== Liver metabolites across wild-type, Lat knockout and Mx2 knockout C57BL/6N mice (reversed-phase C18, positive ion mode) ==

Livers were taken from 16-week-old male and female mice of three genotypes on the C57BL/6N background: wild type, and homozygous knockouts of Lat or Mx2 made by CRISPR/Cas9 deletion of exon 2. Lat encodes an adaptor needed for T cell receptor signalling and T cell development, and Mx2 encodes an interferon-induced dynamin-like GTPase involved in antiviral defence. Each knockout line derives from a single founder, and wild-type controls came from the institute's separate C57BL/6N colony, not from littermates.

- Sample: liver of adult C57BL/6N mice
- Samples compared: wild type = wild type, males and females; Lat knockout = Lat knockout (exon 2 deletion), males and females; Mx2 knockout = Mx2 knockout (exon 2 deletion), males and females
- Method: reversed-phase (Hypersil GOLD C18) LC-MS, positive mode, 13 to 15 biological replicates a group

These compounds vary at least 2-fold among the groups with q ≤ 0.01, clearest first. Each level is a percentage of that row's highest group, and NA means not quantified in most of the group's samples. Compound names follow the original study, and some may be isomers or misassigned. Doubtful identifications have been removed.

- Thymidine | wild type = 100, Lat knockout = 17, Mx2 knockout = 57
- UDP-N-acetylglucosamine | wild type = 50, Lat knockout = 100, Mx2 knockout = 58
- GMP | wild type = 31, Lat knockout = 100, Mx2 knockout = 37
- S-Adenosylhomocysteine | wild type = 39, Lat knockout = 100, Mx2 knockout = 54
- 4-Pyridoxic acid | wild type = 91, Lat knockout = 47, Mx2 knockout = 100
- Adenine | wild type = 46, Lat knockout = 100, Mx2 knockout = 61

Most of the varying compounds, UDP-N-acetylglucosamine, GMP, S-adenosylhomocysteine and adenine, are highest in Lat knockout liver, whereas thymidine is highest in wild type. Several of these are weak signals, and because each genotype was a separately bred cohort, differences in line or handling cannot be fully separated from the effect of the gene.